## Polar metabolites in root exudates of field-grown hedge bedstraw (Galium mollugo)

Hedge bedstraw, a perennial forb of the madder family, was grown for about three months in German grassland plots, then lifted, washed and left with its roots in pure water for two hours. The collected exudate was concentrated, derivatized and profiled by gas chromatography-mass spectrometry. Compounds that were frequent in water-only controls or chemical blanks were excluded.

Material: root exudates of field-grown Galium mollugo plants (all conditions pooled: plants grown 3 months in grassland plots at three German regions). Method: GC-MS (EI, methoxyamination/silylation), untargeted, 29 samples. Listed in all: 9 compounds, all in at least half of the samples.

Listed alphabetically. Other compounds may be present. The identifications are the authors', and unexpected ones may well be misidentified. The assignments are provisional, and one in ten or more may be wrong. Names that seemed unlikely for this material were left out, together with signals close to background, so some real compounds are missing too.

- 3-Caffeoylquinic acid
- Alanine
- Asparagine
- GABA
- N-Acetylglucosamine
- Ornithine or Citrulline
- Pinitol
- Ribose
- Threonine

Amino acids and related nitrogen compounds (alanine, asparagine, threonine, GABA, ornithine or citrulline) make up much of the list, alongside sugars and sugar derivatives and the phenolic ester caffeoylquinic acid. Ornithine and citrulline could not be told apart. N-acetylglucosamine may partly come from fungi or microbes on field roots.